**17-Hydroxypregnenolone sulfate**

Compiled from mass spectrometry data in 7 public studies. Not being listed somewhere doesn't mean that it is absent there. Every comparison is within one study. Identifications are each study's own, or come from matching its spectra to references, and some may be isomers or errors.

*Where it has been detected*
* blood plasma (Homo sapiens)	3 studies
* blood serum (Homo sapiens)	2 studies
* kidney (Mus musculus)	1 study

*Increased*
* EDTA blood plasma of adults; acute GvHD onset vs no GvHD, both after allogeneic stem cell transplant: 1.7× (n=12)
* EDTA blood plasma of adults; transplant recipients at acute GvHD onset vs healthy sibling donors: 1.6× (n=12)